**Metabolite changes in Arabidopsis thaliana seedlings given a mild heat priming before 45 °C**

Whole 11-day-old Arabidopsis thaliana Col-0 seedlings were primed at 38 °C for 1.5 h. They were returned to 22 °C for 2 h and then exposed to 45 °C for 5 h. They were compared with unstressed seedlings at 22 °C. A prior mild heat exposure is known to raise plants' tolerance of later, more severe heat (acquired thermotolerance).

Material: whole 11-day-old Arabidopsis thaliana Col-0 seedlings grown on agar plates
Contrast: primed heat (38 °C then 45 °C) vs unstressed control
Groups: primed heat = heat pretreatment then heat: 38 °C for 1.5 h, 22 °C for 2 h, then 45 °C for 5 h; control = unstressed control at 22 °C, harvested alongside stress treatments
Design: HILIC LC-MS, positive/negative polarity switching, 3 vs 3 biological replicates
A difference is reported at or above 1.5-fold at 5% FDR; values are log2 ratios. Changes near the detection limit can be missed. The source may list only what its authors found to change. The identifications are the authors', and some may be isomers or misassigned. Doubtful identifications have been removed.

Of 41 compounds compared, 14 were higher and 5 lower in “primed heat” than in “control”.

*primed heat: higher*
Cysteine: +8.3; Raffinose: +5.4; Tryptophan: +4.7; Phenylalanine: +4.7; Leucine: +4.7; Tyrosine: +4.4; Valine: +3.1; Guanine: +2.9; Alanine: +1.9; Proline: +1.5; GABA: +1.5; Threonine: +1.4; Asparagine: +1.3; Histidine: +1.3.

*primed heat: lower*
GMP: -4.3; Ornithine: -2.7; Citrulline: -2.6; 2-Oxoglutaric acid: -1.6; Urea: -1.5.

Cysteine, raffinose and the aromatic and branched-chain amino acids accumulate strongly, consistent with protein breakdown and the build-up of compatible solutes. GMP, ornithine, citrulline and urea decrease, pointing to altered purine and urea-cycle metabolism.